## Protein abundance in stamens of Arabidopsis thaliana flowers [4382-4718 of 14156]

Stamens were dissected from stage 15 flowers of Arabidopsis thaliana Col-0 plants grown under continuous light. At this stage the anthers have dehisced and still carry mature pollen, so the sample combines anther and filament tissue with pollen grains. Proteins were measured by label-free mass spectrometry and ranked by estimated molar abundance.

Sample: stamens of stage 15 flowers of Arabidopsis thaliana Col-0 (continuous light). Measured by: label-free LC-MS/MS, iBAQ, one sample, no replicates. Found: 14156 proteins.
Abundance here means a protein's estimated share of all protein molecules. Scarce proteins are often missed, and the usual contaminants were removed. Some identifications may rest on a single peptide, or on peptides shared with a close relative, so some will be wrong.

* At1g64880, S5 DRBM domain-containing protein — 21 ppm
* At5g62840, Phosphoglycerate mutase family protein — 21 ppm
* At5g18920, CHCH domain-containing protein — 21 ppm
* PHOX1, Protein PHOX1 — 21 ppm
* At2g39750, Probable methyltransferase PMT11 — 21 ppm
* TPS8, Probable alpha,alpha-trehalose-phosphate synthase [UDP-forming] 8 — 21 ppm
* At5g16400, Thioredoxin F2, chloroplastic — 21 ppm
* MDC12.19, Protein GET4 — 21 ppm
* NPSN13, Novel plant SNARE 13 — 21 ppm
* SPP1, Probable sucrose-phosphatase 1 — 21 ppm
* SPL4, Squamosa promoter-binding-like protein 4 — 21 ppm
* KIN14G, Kinesin-like protein KIN-14G — 21 ppm
* IP5P13, Type I inositol polyphosphate 5-phosphatase 13 — 21 ppm
* VPS35C, Vacuolar protein sorting-associated protein 35C — 21 ppm
* HLP, Large ribosomal subunit protein uL14mz — 21 ppm
* At1g26460, Pentatricopeptide repeat-containing protein At1g26460, mitochondrial — 21 ppm
* PDF1A, Peptide deformylase 1A, chloroplastic/mitochondrial — 21 ppm
* PTI13, PTI1-like tyrosine-protein kinase 3 — 21 ppm
* PUB42, Putative U-box domain-containing protein 42 — 21 ppm
* GBF1, G-box-binding factor 1 — 21 ppm
* UGT78D2, Flavonol 3-O-glucosyltransferase — 21 ppm
* RPL27, Large ribosomal subunit protein bL27c — 21 ppm
* UPL3, E3 ubiquitin-protein ligase UPL3 — 21 ppm
* At1g20760, Uncharacterized protein At1g20760 — 21 ppm
* At4g29670, Thioredoxin-like 2-2, chloroplastic — 21 ppm
* SYNC2, Asparagine--tRNA ligase, cytoplasmic 2 — 21 ppm
* DUT, Deoxyuridine 5'-triphosphate nucleotidohydrolase — 21 ppm
* LLG1, GPI-anchored protein LLG1 — 21 ppm
* NUP93A, Nuclear pore complex protein NUP93A — 21 ppm
* At4g35850, Pentatricopeptide repeat-containing protein At4g35850, mitochondrial — 21 ppm
* At4g29590, S-adenosyl-L-methionine-dependent methyltransferases superfamily protein — 21 ppm
* PNC1, Peroxisomal adenine nucleotide carrier 1 — 21 ppm
* FPS2, Farnesyl pyrophosphate synthase 2 — 21 ppm
* PER51, Peroxidase 51 — 21 ppm
* At4g03200, Uncharacterized protein At4g03200 — 21 ppm
* SULTR1;2, Sulfate transporter 1.2 — 21 ppm
* At2g38770, Uncharacterized protein At2g38770 — 21 ppm
* At1g19110, Inter-alpha-trypsin inhibitor heavy chain-like protein — 21 ppm
* AIG2B, Protein AIG2 B — 21 ppm
* APX6, Putative L-ascorbate peroxidase 6 — 21 ppm
* MUCI21, Xylan glycosyltransferase MUCI21 — 21 ppm
* LCB2a, Long chain base biosynthesis protein 2a — 21 ppm
* At1g64950, Cytochrome P450 — 21 ppm
* RIBA1, Bifunctional riboflavin biosynthesis protein RIBA 1, chloroplastic — 21 ppm
* NOL, Chlorophyll(ide) b reductase NOL, chloroplastic — 21 ppm
* MKK1, Mitogen-activated protein kinase kinase 1 — 21 ppm
* At3g62710, Uncharacterized protein — 21 ppm
* BHLH74, Transcription factor bHLH74 — 20 ppm
* At3g01230, Splicing regulatory glutamine/lysine-rich-like protein — 20 ppm
* At5g52580, TBC1 domain family member 15 — 20 ppm
* QCT, Glutaminyl-peptide cyclotransferase — 20 ppm
* DEGP5, Protease Do-like 5, chloroplastic — 20 ppm
* AT5G43100 — 20 ppm
* NAGLU, Alpha-N-acetylglucosaminidase — 20 ppm
* RPS6, Small ribosomal subunit protein bS6c — 20 ppm
* At2g19790, AP-4 complex subunit sigma — 20 ppm
* ESD4, Ubiquitin-like-specific protease ESD4 — 20 ppm
* GPX4, Probable glutathione peroxidase 4 — 20 ppm
* YBEY, Endoribonuclease YBEY, chloroplastic — 20 ppm
* APP2, Aminopeptidase P2 — 20 ppm
* At3g17900, AT3g17900/MEB5_12 — 20 ppm
* PHB4, Prohibitin-4, mitochondrial — 20 ppm
* PPD3, PsbP domain-containing protein 3, chloroplastic — 20 ppm
* RPT4B, 26S proteasome regulatory subunit S10B homolog B — 20 ppm
* ZIP4, Zinc transporter 4, chloroplastic — 20 ppm
* BAG1, BAG family molecular chaperone regulator 8, chloroplastic — 20 ppm
* SIRB, Sirohydrochlorin ferrochelatase, chloroplastic — 20 ppm
* AT5G42000 — 20 ppm
* ABH1, Nuclear cap-binding protein subunit 1 — 20 ppm
* DAD1, Dolichyl-diphosphooligosaccharide--protein glycosyltransferase subunit DAD1 — 20 ppm
* DEGP9, Protease Do-like 9 — 20 ppm
* MCU2, Calcium uniporter protein 2, mitochondrial — 20 ppm
* At5g44730, (thale cress) hypothetical protein — 20 ppm
* At1g31830, Probable polyamine transporter At1g31830 — 20 ppm
* CLPS3, Protein CLP1 homolog — 20 ppm
* At3g25545, AT3g25550/MWL2_17 — 20 ppm
* GLYI4, Glyoxylase I 4 — 20 ppm
* DPL1, Sphingosine-1-phosphate lyase — 20 ppm
* AT5G46990 — 20 ppm
* MEFG2, Elongation factor G-2, mitochondrial — 20 ppm
* ARAC2, Rac-like GTP-binding protein ARAC2 — 20 ppm
* BAM9, Inactive beta-amylase 9 — 20 ppm
* TRPA1, Tryptophan synthase alpha chain — 20 ppm
* At4g32605, AT4G32605 protein — 20 ppm
* AT4G25150 — 20 ppm
* NSP4, Thiohydroximate-O-sulfate sulfur/sulfate-lyase (nitrile-forming) NSP4 — 20 ppm
* PAE8, Pectin acetylesterase 8 — 20 ppm
* At2g33590, CRL1 — 20 ppm
* STY46, Serine/threonine-protein kinase STY46 — 20 ppm
* OVA4, Tryptophan--tRNA ligase, chloroplastic/mitochondrial — 20 ppm
* NDA2, Internal alternative NAD(P)H-ubiquinone oxidoreductase A2, mitochondrial — 20 ppm
* RPA2A, Replication protein A 32 kDa subunit A — 20 ppm
* ARL2, ADP-ribosylation factor-like protein 2 — 20 ppm
* ARAC3, Rac-like GTP-binding protein ARAC3 — 20 ppm
* DLD, D-lactate dehydrogenase [cytochrome], mitochondrial — 20 ppm
* RPL3B, Large ribosomal subunit protein uL3m — 20 ppm
* GRV2, DnaJ homolog subfamily C GRV2 — 20 ppm
* IQD31, Protein IQ-DOMAIN 31 — 20 ppm
* WPP1, WPP domain-containing protein 1 — 20 ppm
* MORF1, Multiple organellar RNA editing factor 1, mitochondrial — 20 ppm
* KIN14P, Kinesin-like protein KIN-14P — 20 ppm
* RALFL34, Protein RALF-like 34 — 20 ppm
* PFK4, ATP-dependent 6-phosphofructokinase 4, chloroplastic — 20 ppm
* At5g11340, Acyl-CoA N-acyltransferases (NAT) superfamily protein — 20 ppm
* AKT6, Potassium channel AKT6 — 20 ppm
* XCP2, Cysteine protease XCP2 — 20 ppm
* At5g08180, H/ACA ribonucleoprotein complex subunit 2-like protein — 20 ppm
* AP3, Floral homeotic protein APETALA 3 — 20 ppm
* At5g03250, BTB/POZ domain-containing protein At5g03250 — 20 ppm
* At1g09794, Cx9C motif-containing protein 4 — 20 ppm
* LRK10L-2.6, Protein SUPPRESSOR OF NPR1-1 CONSTITUTIVE 4 — 20 ppm
* BOLA1, Protein BOLA1, chloroplastic — 20 ppm
* At5g05200, Uncharacterized aarF domain-containing protein kinase At5g05200, chloroplastic — 20 ppm
* At3g57340, J domain-containing protein — 20 ppm
* D14, Strigolactone esterase D14 — 20 ppm
* SBT2.5, Subtilisin-like protease SBT2.5 — 20 ppm
* SLP2, Shewanella-like protein phosphatase 2 — 20 ppm
* ASP4, Aspartate aminotransferase, cytoplasmic isozyme 2 — 20 ppm
* EXLA2, Expansin-like A2 — 20 ppm
* ALDH3I1, Aldehyde dehydrogenase family 3 member I1, chloroplastic — 20 ppm
* At5g58190, YTH domain-containing family protein — 20 ppm
* At1g59600, ZCW7 — 20 ppm
* OEP64, Outer envelope protein 64, chloroplastic — 20 ppm
* rpoA, DNA-directed RNA polymerase subunit alpha — 20 ppm
* HMGB15, High mobility group B protein 15 — 20 ppm
* OTU5, OVARIAN TUMOR DOMAIN-containing deubiquitinating enzyme 5 — 20 ppm
* WAVH2, Probable E3 ubiquitin-protein ligase WAVH2 — 20 ppm
* At5g66150, Probable alpha-mannosidase At5g66150 — 20 ppm
* RGGA, RGG repeats nuclear RNA binding protein A — 20 ppm
* CBSDUF2, DUF21 domain-containing protein At4g14230 — 20 ppm
* At1g65150, T23K8.6 — 20 ppm
* NRPB1, DNA-directed RNA polymerase II subunit RPB1 — 20 ppm
* TRB3, Telomere repeat-binding factor 3 — 20 ppm
* RPL24, Large ribosomal subunit protein uL24c — 20 ppm
* TTG1, Protein TRANSPARENT TESTA GLABRA 1 — 20 ppm
* MOR1, Protein MOR1 — 20 ppm
* KPHMT1, 3-methyl-2-oxobutanoate hydroxymethyltransferase 1, mitochondrial — 20 ppm
* CIPK8, CBL-interacting serine/threonine-protein kinase 8 — 20 ppm
* PRMT10, Protein arginine N-methyltransferase PRMT10 — 20 ppm
* CRSP, CO(2)-response secreted protease — 20 ppm
* DER2.1, Derlin-2.1 — 20 ppm
* At3g09570, Lung seven transmembrane receptor family protein — 20 ppm
* DABB1, Stress-response A/B barrel domain-containing protein DABB1 — 20 ppm
* RP2, Pyruvate, phosphate dikinase regulatory protein 2 — 20 ppm
* AT4G15650 — 20 ppm
* CBSCBSPB2, CBS domain-containing protein CBSCBSPB2 — 20 ppm
* WIN2, Probable protein phosphatase 2C 59 — 20 ppm
* EIF6-1, Eukaryotic translation initiation factor 6-1 — 20 ppm
* AT5G66860 — 20 ppm
* PP7, Serine/threonine-protein phosphatase 7 — 20 ppm
* SAT3, Serine acetyltransferase 3, mitochondrial — 20 ppm
* At5g56730, Zinc protease PQQL-like — 20 ppm
* FUT12, Putative fucosyltransferase-like protein — 20 ppm
* ENODL21, Early nodulin-like protein 21 — 20 ppm
* TTL, Uric acid degradation bifunctional protein TTL — 20 ppm
* At4g15420, Ubiquitin fusion degradation UFD1 family protein — 20 ppm
* RPS17D, Small ribosomal subunit protein eS17w — 20 ppm
* At4g01040, Chitinase domain-containing protein 1 — 20 ppm
* At1g16700, NADH dehydrogenase [ubiquinone] iron-sulfur protein 8-B, mitochondrial — 20 ppm
* At5g17060, ADP-ribosylation factor — 20 ppm
* PHT2-1, Inorganic phosphate transporter 2-1, chloroplastic — 20 ppm
* TOC132, Translocase of chloroplast 132, chloroplastic — 20 ppm
* At1g21660, AT1G21660 protein — 20 ppm
* PSBR, Photosystem II 10 kDa polypeptide, chloroplastic — 20 ppm
* MAN7, Mannan endo-1,4-beta-mannosidase 7 — 19 ppm
* ALB3, Inner membrane protein ALBINO3, chloroplastic — 19 ppm
* LA1, La protein 1 — 19 ppm
* At4g27020, AT4g27020/F10M23_360 — 19 ppm
* XI-C, Myosin-9 — 19 ppm
* ZFN2, Zinc finger CCCH domain-containing protein 26 — 19 ppm
* At3g16190, Probable inactive nicotinamidase At3g16190 — 19 ppm
* At3g13060, YTH domain-containing family protein — 19 ppm
* CPK1, Calcium-dependent protein kinase 1 — 19 ppm
* VIP1, Transcription factor VIP1 — 19 ppm
* MAP70.1, Microtubule-associated protein 70-1 — 19 ppm
* At2g05540, AT2G05540 protein — 19 ppm
* ISCA, Iron-sulfur assembly protein IscA, chloroplastic — 19 ppm
* LHCA2, Photosystem I chlorophyll a/b-binding protein 2, chloroplastic — 19 ppm
* At3g13800, At3g13800 — 19 ppm
* At1g52270, Uncharacterized protein F19K6.11 — 19 ppm
* AGAL2, Alpha-galactosidase 2 — 19 ppm
* At4g26650, HnRNP-like protein — 19 ppm
* ILL3, IAA-amino acid hydrolase ILR1-like 3 — 19 ppm
* HGL1 — 19 ppm
* At1g48100, Polygalacturonase At1g48100 — 19 ppm
* At5g03430, FAD synthase — 19 ppm
* GRIP, Protein GRIP — 19 ppm
* CALS12, Callose synthase 12 — 19 ppm
* B3GALT14, Probable beta-1,3-galactosyltransferase 14 — 19 ppm
* UGT73C5, UDP-glycosyltransferase 73C5 — 19 ppm
* UGT85A1, UDP-glycosyltransferase 85A1 — 19 ppm
* PRA1B5, PRA1 family protein B5 — 19 ppm
* BGAL1, Beta-galactosidase 1 — 19 ppm
* BUB3.1, Mitotic checkpoint protein BUB3.1 — 19 ppm
* THY-1, Bifunctional dihydrofolate reductase-thymidylate synthase 1 — 19 ppm
* At4g01130, GDSL esterase/lipase At4g01130 — 19 ppm
* At4g12790, GPN-loop GTPase 3 — 19 ppm
* SAG21, Protein SENESCENCE-ASSOCIATED GENE 21, mitochondrial — 19 ppm
* At4g26550, Vesicle transport protein — 19 ppm
* GYRA, DNA gyrase subunit A, chloroplastic/mitochondrial — 19 ppm
* AL1, PHD finger protein ALFIN-LIKE 1 — 19 ppm
* RABA5B, Ras-related protein RABA5b — 19 ppm
* APK2, Adenylyl-sulfate kinase 2, chloroplastic — 19 ppm
* BT1, Adenine nucleotide transporter BT1, chloroplastic/mitochondrial — 19 ppm
* UKL4, Uridine kinase-like protein 4 — 19 ppm
* LRP1, Protein LATERAL ROOT PRIMORDIUM 1 — 19 ppm
* GH3.9, Putative indole-3-acetic acid-amido synthetase GH3.9 — 19 ppm
* At4g23330, BLOC-1-related complex subunit 6 C-terminal helix domain-containing protein — 19 ppm
* GRIK1, Serine/threonine-protein kinase GRIK1 — 19 ppm
* PTAC5, Protein disulfide isomerase pTAC5, chloroplastic — 19 ppm
* OTU1, OVARIAN TUMOR DOMAIN-containing deubiquitinating enzyme 1 — 19 ppm
* GLO5, Glycolate oxidase 3 — 19 ppm
* MAMYB, Transcription factor MAMYB — 19 ppm
* At4g31360, Uncharacterized protein AT4g31360 — 19 ppm
* GH3.15, Indole-3-acetic acid-amido synthetase GH3.15 — 19 ppm
* ADT2, Arogenate dehydratase/prephenate dehydratase 2, chloroplastic — 19 ppm
* VIII-A, Myosin-3 — 19 ppm
* At2g41380, (thale cress) hypothetical protein — 19 ppm
* At5g03370, acylphosphatase — 19 ppm
* CML23, Probable calcium-binding protein CML23 — 19 ppm
* At1g16210, Coiled-coil domain-containing protein — 19 ppm
* At5g04060, Probable methyltransferase PMT7 — 19 ppm
* PAP18, Purple acid phosphatase 18 — 19 ppm
* At1g10580, Pre-mRNA-processing factor 17 — 19 ppm
* At2g01220, Uncharacterized protein At2g01220 — 19 ppm
* RH40, DEAD-box ATP-dependent RNA helicase 40 — 19 ppm
* LYSA1, Diaminopimelate decarboxylase 1, chloroplastic — 19 ppm
* At3g47560, Alpha/beta-Hydrolases superfamily protein — 19 ppm
* IQM6, IQ domain-containing protein IQM6 — 19 ppm
* DTX29, Protein DETOXIFICATION 29 — 19 ppm
* At3g20800, Cell differentiation protein RCD1 homolog — 19 ppm
* ELM1, Mitochondrial fission protein ELM1 — 19 ppm
* At4g22285, Ubiquitin C-terminal hydrolases superfamily protein — 19 ppm
* At2g32580, Transmembrane protein, putative (DUF1068) — 19 ppm
* At3g03776, Hydroxyproline-rich glycoprotein family protein — 19 ppm
* At2g22400, Uncharacterized protein At2g22400 — 19 ppm
* PFD5, Prefoldin subunit 5 — 19 ppm
* LARP6A, La-related protein 6A — 19 ppm
* AXR4, Protein AUXIN RESPONSE 4 — 19 ppm
* At5g59480, Putative ripening-related protein-like — 19 ppm
* CCC1, Cation-chloride cotransporter 1 — 19 ppm
* At3g03040, F-box protein At3g03040 — 19 ppm
* AOC1, Allene oxide cyclase 1, chloroplastic — 19 ppm
* At1g51840, Malectin-like domain-containing protein — 19 ppm
* SPPL3, Signal peptide peptidase-like 3 — 19 ppm
* MFL1, Protein MITOFERRINLIKE 1, chloroplastic — 19 ppm
* At1g74320, Probable choline kinase 2 — 19 ppm
* SPH21, S-protein homolog 21 — 19 ppm
* UGT87A2, UDP-glycosyltransferase 87A2 — 19 ppm
* AMSH3, AMSH-like ubiquitin thioesterase 3 — 19 ppm
* At5g57000, Uncharacterized protein At5g57000 — 19 ppm
* At1g07990, Uncharacterized protein At1g07990 — 19 ppm
* At1g53645, Uncharacterized protein At1g53645 — 19 ppm
* NDT2, Nicotinamide adenine dinucleotide transporter 2, mitochondrial — 19 ppm
* UBP24, Ubiquitin carboxyl-terminal hydrolase 24 — 19 ppm
* At4g11790, Uncharacterized protein AT4g11790 — 19 ppm
* LSF2, Phosphoglucan phosphatase LSF2, chloroplastic — 19 ppm
* POT13, Potassium transporter 13 — 19 ppm
* PSAO, Photosystem I subunit O — 19 ppm
* INT1, Inositol transporter 1 — 19 ppm
* RAF24, RAF-like serine/threonine-protein kinase 24 — 19 ppm
* At1g66130, NAD(P)-binding Rossmann-fold superfamily protein — 19 ppm
* NUDT1, Nudix hydrolase 1 — 19 ppm
* GBSS1, Granule-bound starch synthase 1, chloroplastic/amyloplastic — 19 ppm
* VPS45, Vacuolar protein sorting-associated protein 45 homolog — 19 ppm
* At3g06410, Zinc finger CCCH domain-containing protein 34 — 19 ppm
* REIL1, Cytoplasmic 60S subunit biogenesis factor REI1 homolog 1 — 19 ppm
* SEC15A, Exocyst complex component SEC15A — 19 ppm
* At2g15730, Uncharacterized protein At2g15730 — 19 ppm
* At3g57990, Uncharacterized protein — 19 ppm
* BGLU15, Beta-glucosidase 15 — 19 ppm
* RALF23, Rapid alkalinization factor 23 — 19 ppm
* SURF1, Surfeit locus protein 1 — 19 ppm
* MOB1A, MOB kinase activator-like 1A — 19 ppm
* HMGB5, High mobility group B protein 5 — 19 ppm
* At4g37330, Cytochrome P450 like protein — 19 ppm
* ABCG28, ABC transporter G family member 28 — 19 ppm
* PNM1, Small ribosomal subunit protein mL104 (rPPR9) — 19 ppm
* PHT1-4, Inorganic phosphate transporter 1-4 — 19 ppm
* TRM82 — 19 ppm
* At3g13410, 2-C-methyl-D-erythritol 4-phosphate cytidylyltransferase — 19 ppm
* At5g58005, Cytochrome c oxidase, subunit Vib family protein — 19 ppm
* At1g01725, Uncharacterized protein — 18 ppm
* At2g40800, (thale cress) hypothetical protein — 18 ppm
* VHA-d1, V-type proton ATPase subunit d1 — 18 ppm
* DOX1, Alpha-dioxygenase 1 — 18 ppm
* TIC32, Short-chain dehydrogenase TIC 32, chloroplastic — 18 ppm
* OPT3, Oligopeptide transporter 3 — 18 ppm
* ENDO4, Endonuclease 4 — 18 ppm
* LCAT3, Phospholipase A(1) LCAT3 — 18 ppm
* XCT, Protein XAP5 CIRCADIAN TIMEKEEPER — 18 ppm
* SYP61, Syntaxin-61 — 18 ppm
* HOL3, Probable thiol methyltransferase 2 — 18 ppm
* At3g08910, J domain-containing protein — 18 ppm
* ANN5, Annexin D5 — 18 ppm
* MAG5, Protein transport protein SEC16A homolog — 18 ppm
* NAC019, NAC domain-containing protein 19 — 18 ppm
* CSLC6, Probable xyloglucan glycosyltransferase 6 — 18 ppm
* At3g58600, Adaptin ear-binding coat-associated protein 1 NECAP-1 — 18 ppm
* PAP24, Probable inactive purple acid phosphatase 24 — 18 ppm
* At4g27270, Probable NAD(P)H dehydrogenase (quinone) FQR1-like 1 — 18 ppm
* TFIIB1, Transcription initiation factor IIB-1 — 18 ppm
* RPS9, Small ribosomal subunit protein uS9c — 18 ppm
* COPT1, Copper transporter 1 — 18 ppm
* At1g07850, Glycosyltransferase — 18 ppm
* At5g55050, GDSL esterase/lipase At5g55050 — 18 ppm
* At4g18440, Adenylosuccinate lyase — 18 ppm
* WDL4, Protein WVD2-like 4 — 18 ppm
* At3g18430, Calcineurin b subunit (Protein phosphatase 2b regulatory subunit)-like protein — 18 ppm
* AT3G23570 — 18 ppm
* ANX1, Receptor-like protein kinase ANXUR1 — 18 ppm
* TFCE, Tubulin-folding cofactor E — 18 ppm
* DVL13, Small polypeptide DEVIL 13 — 18 ppm
* CENH3, Histone H3-like centromeric protein CENH3 — 18 ppm
* At4g31250, Probable LRR receptor-like serine/threonine-protein kinase At4g31250 — 18 ppm
* MGD1, Monogalactosyldiacylglycerol synthase 1, chloroplastic — 18 ppm
* FMOGS-OX2, Flavin-containing monooxygenase FMO GS-OX2 — 18 ppm
* At1g03120, Late embryogenesis abundant protein 3 — 18 ppm
* PAP20, Probable purple acid phosphatase 20 — 18 ppm
* SCL33, Serine/arginine-rich SC35-like splicing factor SCL33 — 18 ppm
* At5g14680, Adenine nucleotide alpha hydrolases-like superfamily protein — 18 ppm
* RH14, DEAD-box ATP-dependent RNA helicase 14 — 18 ppm
* TIM14-1, Mitochondrial import inner membrane translocase subunit TIM14-1 — 18 ppm
* At4g39880, Large ribosomal subunit protein uL23m — 18 ppm
* VPS52, Vacuolar protein sorting-associated protein 52 A — 18 ppm
* NIT4, Bifunctional nitrilase/nitrile hydratase NIT4 — 18 ppm
* At1g79720, (thale cress) hypothetical protein — 18 ppm
* FLU, Protein FLUORESCENT IN BLUE LIGHT, chloroplastic — 18 ppm
* At5g61450, P-loop containing nucleoside triphosphate hydrolases superfamily protein — 18 ppm
* NBR1, Protein NBR1 homolog — 18 ppm
* AT1G65540 — 18 ppm
* GLY1, Glycerol-3-phosphate dehydrogenase [NAD(+)] 2, chloroplastic — 18 ppm
* At3g51730, Pulmonary surfactant-associated protein B — 18 ppm
* SAC8, Phosphoinositide phosphatase SAC8 — 18 ppm
* HMA1, Probable cadmium/zinc-transporting ATPase HMA1, chloroplastic — 18 ppm
* At3g47000, Glycosyl hydrolase family protein — 18 ppm
* NAC089, NAC domain-containing protein 89 — 18 ppm